Metabolites in dilute LB medium supplemented with Bacillus sp. HC-1 cell lysate, uninoculated

Leucobacter sp. HA-1 is the main sulfonamide-degrading member of a three-strain consortium from pharmaceutical activated sludge, and it grows poorly alone unless given growth factors from its partners. Here 1/10 LB medium was supplemented with a filtered ultrasonic lysate of the partner strain Bacillus sp. HC-1 and incubated for 5 days at 30 °C without inoculation. The cell-free supernatant was then profiled by untargeted LC-MS in negative mode, as the baseline for what HA-1 can take up or release.

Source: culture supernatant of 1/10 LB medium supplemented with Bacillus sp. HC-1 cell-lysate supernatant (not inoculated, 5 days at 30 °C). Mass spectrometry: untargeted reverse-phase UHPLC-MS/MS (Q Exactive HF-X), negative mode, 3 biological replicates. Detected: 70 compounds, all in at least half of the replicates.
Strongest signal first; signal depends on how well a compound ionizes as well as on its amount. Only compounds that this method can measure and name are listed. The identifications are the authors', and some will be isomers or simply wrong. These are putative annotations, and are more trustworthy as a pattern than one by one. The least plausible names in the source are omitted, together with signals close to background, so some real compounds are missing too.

N-Acetylglutamic acid
Glu-Val
Malic acid
Asp-Pro
Tryptophan
Glutamic acid
Gluconic acid
Fumaric acid
Hypoxanthine
Phenyllactic acid
Citric acid
Pantothenic acid
Indole-3-acetic acid
Val-Glu
Deoxyguanosine
Deoxyinosine
N-Acetyllysine
Succinic acid
Glycerol 3-phosphate
N-Acetylleucine
Pro-Gln
Trp-Ala
N2-Acetylornithine
UDP-N-acetylglucosamine
Aspartic acid
N-Acetylphenylalanine
UDP
Asparagine
Tyr-Pro
Isocitric acid
N6-Acetyllysine
N-Acetylmethionine
gamma-Glu-Leu
Asn-Ile
Asn-Val
Leu-Ser
2-Hydroxyglutaric acid
Asp-Met
Cyclo(Pro-Tyr)
Glutaric acid
GDP
Deoxyuridine
Glu-Pro
2-Isopropylmalic acid
Met-Ala
dTMP
4-Hydroxyphenylacetic acid
Indolelactic acid
Ala-Trp
Gly-Trp
Tyr-Asn
Leu-Lys
Thr-Trp
dAMP
Ala-Leu
3-Methyl-2-oxobutanoic acid
Asn-Leu
Thr-Leu
Asn-Phe
Trp-Ser
Asn-Pro
Phe-Lys
Asn-Met
Ala-Thr
Val-Asn
Gly-Val
Ile-Phe
Ser-Met
Tyr-Gly
Phe-Gly

The list is dominated by dipeptides, N-acetylated amino acids and TCA-cycle acids such as malate, fumarate and citrate, consistent with a tryptone and yeast extract base enriched with bacterial cell contents. Nucleobases, deoxynucleosides and nucleotide sugars such as hypoxanthine, deoxyguanosine and UDP-N-acetylglucosamine likely come from the lysed cells.